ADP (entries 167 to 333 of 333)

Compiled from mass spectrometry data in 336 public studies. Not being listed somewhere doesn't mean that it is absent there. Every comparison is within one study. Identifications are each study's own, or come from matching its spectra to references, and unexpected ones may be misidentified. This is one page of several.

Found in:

  THP-1 cells (Homo sapiens) [1 study]
  pancreas (Homo sapiens) [1 study]
  Panc 10.05 cells (Homo sapiens) [1 study]
  ISE6 cells (Ixodes scapularis) [1 study]
  ISE6 cells (Ixodes scapularis with Anaplasma phagocytophilum) [1 study]
  ISE6 cells (Ixodes scapularis with Borrelia burgdorferi) [1 study]
  ISE6 cells (Ixodes scapularis with Rickettsia buchneri) [1 study]
  mycelium (Kitasatospora aureofaciens) [1 study]
  cultured cells (Klebsiella pneumoniae) [1 study]
  bud (Lycium barbarum) [1 study]
  anterior insular cortex (Macaca fascicularis) [1 study]
  parietal cortex (Macaca fascicularis) [1 study]
  primary visual cortex (Macaca fascicularis) [1 study]
  cultured cells (Mesorhizobium metallidurans) [1 study]
  cultured cells (Microcystis aeruginosa) [1 study]
  cecal contents (Mus musculus) [1 study]
  glioblastoma (Mus musculus) [1 study]
  chondrocytes (Mus musculus) [1 study]
  enthesis interstitial fluid (Mus musculus) [1 study]
  brown adipocytes (Mus musculus) [1 study]
  blood (Mus musculus) [1 study]
  B16 cells (Mus musculus) [1 study]
  C2C12 cells (Mus musculus) [1 study]
  femur (Mus musculus) [1 study]
  heart left ventricle (Mus musculus) [1 study]
  hepatocellular carcinoma (Mus musculus) [1 study]
  medial prefrontal cortex (Mus musculus) [1 study]
  4T1 tumor (Mus musculus) [1 study]
  MC3T3-E1 cells (Mus musculus) [1 study]
  blood serum (Mus musculus) [1 study]
  left ventricle (Mus musculus) [1 study]
  colorectal tumor (Mus musculus) [1 study]
  J2 macrophages (Mus musculus) [1 study]
  J2 macrophages (Mus musculus with Cowpox virus) [1 study]
  intestinal contents (Mus musculus) [1 study]
  intestinal contents (Mus musculus with Escherichia coli) [1 study]
  NIH-3T3 cells (Mus musculus) [1 study]
  lens (Mus musculus) [1 study]
  CD8-positive T cells (Mus musculus) [1 study]
  prostate (Mus musculus) [1 study]
  entorhinal cortex (Mus musculus) [1 study]
  primary visual cortex (Mus musculus) [1 study]
  embryonic fibroblasts (Mus musculus) [1 study]
  macrophages (Mus musculus) [1 study]
  striatum (Mus musculus) [1 study]
  bone marrow stromal cells (Mus musculus) [1 study]
  bone marrow monocytes (Mus musculus) [1 study]
  post-larva (Mytilus edulis) [1 study]
  longissimus dorsi muscle (Oryctolagus cuniculus) [1 study]
  abdominal aorta (Oryctolagus cuniculus) [1 study]
  rhizome (Paris fargesii) [1 study]
  rhizome (Paris forrestii) [1 study]
  rhizome (Paris polyphylla var. yunnanensis) [1 study]
  cultured cells (Pasteurella multocida) [1 study]
  gill (Penaeus vannamei) [1 study]
  mycelium (Penicillium italicum) [1 study]
  cultured cells (Proteus mirabilis) [1 study]
  stem (Prunus mume) [1 study]
  stem (Prunus mume with Prunus persica) [1 study]
  cultured cells (Pseudomonas aeruginosa) [1 study]
  cultured cells (Pseudomonas umsongensis) [1 study]
  blood plasma (Rattus norvegicus) [1 study]
  colon (Rattus norvegicus) [1 study]
  lung (Rattus norvegicus) [1 study]
  kidney (Rattus norvegicus) [1 study]
  myocardium (Rattus norvegicus) [1 study]
  left ventricle (Rattus norvegicus) [1 study]
  INS-1 cells (Rattus norvegicus) [1 study]
  hippocampus (Rattus norvegicus) [1 study]
  NRK-49F cells (Rattus norvegicus) [1 study]
  cultured cells (Roseovarius nubinhibens) [1 study]
  flower (Salix songarica) [1 study]
  leaf (Salix songarica) [1 study]
  intestine (Seriola dumerili) [1 study]
  liver (Silurus meridionalis) [1 study]
  leaf (Solanum habrochaites) [1 study]
  glandular trichome (Solanum habrochaites) [1 study]
  leaf (Solanum lycopersicum) [1 study]
  glandular trichome (Solanum lycopersicum) [1 study]
  shoot (Solanum tuberosum) [1 study]
  seed (Sorghum bicolor) [1 study]
  biofilm (Streptococcus mutans) [1 study]
  cultured cells (Streptococcus pneumoniae) [1 study]
  cultured cells (Streptococcus pyogenes) [1 study]
  Sertoli cells (Sus scrofa) [1 study]
  jejunum (Sus scrofa) [1 study]
  longissimus dorsi muscle (Sus scrofa) [1 study]
  heart (Sus scrofa) [1 study]
  immature Sertoli cells (Sus scrofa) [1 study]
  ileum (Sus scrofa) [1 study]
  IPEC-J2 cells (Sus scrofa) [1 study]
  IPEC-J2 cells (Sus scrofa with Porcine epidemic diarrhea virus) [1 study]
  IPEC-J2 cells (Sus scrofa with Rotavirus A) [1 study]
  IPEC-J2 cells (Sus scrofa with Rotavirus A with Porcine epidemic diarrhea virus) [1 study]
  fruiting body (Tremella fuciformis) [1 study]
  epimastigotes (Trypanosoma cruzi) [1 study]
  seed (Vicia faba) [1 study]
  leaf (Vitis vinifera) [1 study]
  cultured cells (microbial community) [1 study]
  enrichment culture (microbial community) [1 study]
  lake water (microbial community) [1 study]
  hindgut (microbial community with Bombus terrestris) [1 study]

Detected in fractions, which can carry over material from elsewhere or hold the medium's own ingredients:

  cultured cells, culture medium (Akkermansia muciniphila) [1 study]
  cultured cells, extracellular vesicles (Alicyclobacillus acidoterrestris) [1 study]
  cell suspension culture, soluble fraction (Arabidopsis thaliana) [1 study]
  cultured cells, culture medium (Aspergillus fumigatus) [1 study]
  cultured cells, extracellular vesicles (Bacillus subtilis) [1 study]
  cultured cells, culture medium (Bifidobacterium animalis) [1 study]
  duodenum, mucus (Camelus bactrianus) [1 study]
  jejunum, mucus (Camelus bactrianus) [1 study]
  ileum, mucus (Camelus bactrianus) [1 study]
  red blood cells, erythrocytes (Homo sapiens) [1 study]
  SNU-368 cells, cytosol (Homo sapiens) [1 study]
  cultured cells, culture medium (Lacticaseibacillus rhamnosus) [1 study]
  cultured cells, culture medium (Lactobacillus plantarum) [1 study]
  bone marrow-derived macrophages, culture medium (Mus musculus) [1 study]

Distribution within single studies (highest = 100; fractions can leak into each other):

  Homo sapiens: red blood cells 100, blood 13, blood plasma 3
  Homo sapiens: red blood cells 100, blood 63, blood plasma 1

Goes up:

  culture supernatant of mouse bone marrow-derived macrophages | LPS (4 h) then ATP (30 min) vs unstimulated, wild type | 2.9× (n=8)
  culture supernatant of mouse bone marrow-derived macrophages | LPS (4 h) then ATP (30 min) vs unstimulated, Nlrp3 knockout | 3.9× (n=8)
  breast tissue from women with hormone receptor-positive invasive breast cancer | tumour vs adjacent normal tissue, patients over 65 | 8.7× (n=9)
  myotubes differentiated in culture from mouse C2C12 myoblasts | 200 µM resveratrol (4 h) vs untreated | 2× (n=3)
  cells of the marine bacterium Roseovarius nubinhibens ISM grown in marine basal medium | 4-hydroxybenzoate vs pyruvate as sole carbon source | 1.9× (n=6)
  conditioned MRS medium of Lacticaseibacillus rhamnosus M2b cultures | uric acid (6400 µmol/L, 48 h) vs MRS medium alone | 3.8× (n=6)
  cells of the halotolerant microalga Chlorella sp. AMC-2 grown in synthetic aquaculture wastewater with 100 µg/L norfloxacin | 15 ppt vs 1 ppt salinity, both with 100 µg/L norfloxacin | 6.6× (n=3)
  Streptococcus pneumoniae D39 cells grown in chemically defined medium | zinc stress vs untreated | 1.6× (n=6)
  Escherichia coli K-12 cells grown in shake flasks | stationary phase (1 d) vs exponential phase, on glucose | 3× (n=3)
  Escherichia coli K-12 cells grown in shake flasks | stationary phase (3 d) vs exponential phase, on glucose | 4.6× (n=3)
  feces of mice | non-absorbable antibiotics vs saline, both after total lung irradiation | 3× (n=6)
  phytoplankton from Lake Taihu surface water collected with a 20 µm net | noon (12:00) vs night (2:00) sampling | 12× (n=4)
  liver of female C57BL/6 mice | TCDD 10 µg/kg vs sesame oil vehicle (every 4 days for 28 days) | 7× (n=5)
  human MCF-7 breast cancer cells | methylation-defective PKM2 (3RK) vs wild-type PKM2, both re-expressed in PKM2 knockout cells | 1.7× (n=4)
  developing seeds of Vicia faba | 45 vs 30 days after anthesis, vegetable cultivar TongCanXian No.7 | 6× (n=6)
  developing seeds of Vicia faba | vegetable cultivar TongCanXian No.7 vs grain cultivar QiDou No.2, both at 45 days after anthesis | 2.2× (n=6)
  mitochondria isolated from human SNU-368 hepatocellular carcinoma cells | TFAM knockdown vs control | 3× (n=6)
  human glioblastoma UVW cells expressing the noradrenaline transporter | 2-deoxyglucose plus metformin vs 2-deoxyglucose alone | 1.6× (n=4)

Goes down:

  mouse B16 melanoma cells | DFMO vs untreated | 1.6× (n=7)
  LPS-stimulated bone marrow-derived dendritic cells of mice | creatine supplementation vs none, both LPS-stimulated in dialyzed-serum medium | 1.7× (n=3)
  splenic CD8+ T cells from 8-week-old C57BL/6J mice, cultured in vitro | 24 h activation vs naive (0 h) | 5.9× (n=3)
  exosomes (extracellular vesicles) isolated from cultures of Alicyclobacillus acidoterrestris DSM 3922 | acid stress at pH 2.5 vs control at pH 4.0 | 1.7× (n=4)
  cells of the clinical Escherichia coli isolate MS14387 | pooled human serum vs RPMI medium (2 h) | 1.6× (n=6)
  cells of Streptococcus pneumoniae blood isolate 4559 (serotype 14) | RPMI + galactose vs RPMI + glucose | 3.3× (n=6)
  cells of Streptococcus pyogenes strain SP444 (M4) | pooled human serum vs RPMI 1640 medium | 5× (n=6)
  Schizosaccharomyces pombe 972 h- cells grown in EMM2 minimal medium | 0% glucose (fasting) vs 2% glucose | 3.6× (n=3)
  kidney of adult male C57BL/6 mice | unilateral ischemia-reperfusion vs sham surgery (day 10) | 6.9× (n=4)
  hot-water extracts of tea shoots (one bud with three leaves) of Camellia sinensis cultivar Fuding Dabaicha | white tea vs green tea processing | 2.8× (n=6)
  hot-water extracts of tea shoots (one bud with three leaves) of Camellia sinensis cultivar Fuding Dabaicha | black tea vs green tea processing | 2.8× (n=6)
  hot-water extracts of tea shoots (one bud with three leaves) of Camellia sinensis cultivar Fuding Dabaicha | 12 h withering vs fresh leaves | 1.8× (n=3)
  hot-water extracts of tea shoots (one bud with three leaves) of Camellia sinensis cultivar Fuding Dabaicha | 24 h withering vs fresh leaves | 2.5× (n=3)
  hot-water extracts of tea shoots (one bud with three leaves) of Camellia sinensis cultivar Fuding Dabaicha | white tea (36 h withering, dried) vs fresh leaves | 2.7× (n=3)
  liver of mouse embryos in late gestation | embryonic day 19.5 vs 15.5 | 1.8× (n=6)
  liver of 90-week-old Rhode Island Red hens | mild to moderate hepatic steatosis vs healthy liver | 1.7× (n=7)
  liver of 90-week-old Rhode Island Red hens | severe hepatic steatosis vs healthy liver | 2.1× (n=7)
  subcutaneous xenograft tumors of human Lu-139 small cell lung cancer cells in NOG mice | niacin-free diet vs normal diet, both with GNE-617 | 9.6× (n=4)
  subcutaneous xenograft tumors of human Lu-139 small cell lung cancer cells in NOG mice | GNE-617 vs untreated, both on niacin-free diet | 17× (n=4)
  placenta of mouse embryos in late gestation | embryonic day 19.5 vs 15.5 | 2× (n=6)
  dorsolateral prostate lobes of 24-week-old FVB mice | Hi-MYC vs wild type, both on control diet | 3.3× (n=6)
  dorsolateral prostate lobes of 24-week-old FVB mice | Hi-MYC vs wild type, both on high-fat diet | 1.9× (n=6)
  magnet-purified trophozoite-stage Plasmodium falciparum 3D7-infected human red blood cells | NITD246 (2.5 h) vs DMSO | 2.7× (n=3)
  magnet-purified trophozoite-stage Plasmodium falciparum 3D7-infected human red blood cells | NITD246 vs its inactive analogue (2.5 h) | 2.6× (n=6)
  human glioblastoma UVW cells expressing the noradrenaline transporter | 2-deoxyglucose (24 h) vs untreated | 3× (n=4)
  human glioblastoma UVW cells expressing the noradrenaline transporter | 2-deoxyglucose plus metformin (24 h) vs untreated | 1.8× (n=4)
  Lu-139 small cell lung carcinoma xenograft tumours grown subcutaneously in NOG mice | GNE-617 (collected day 7) vs no inhibitor, both on niacin-free diet | 12× (n=5)

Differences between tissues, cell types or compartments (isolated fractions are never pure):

  Homo sapiens | plasma vs whole blood | 25× lower (n=4)
  Mus musculus | liver vs dorsal skin, both after ethanol alone | 47× higher (n=3)
  Homo sapiens | red blood cells vs plasma | 24× higher (n=3)
  Homo sapiens | red blood cell fraction vs plasma | 42× higher (n=4)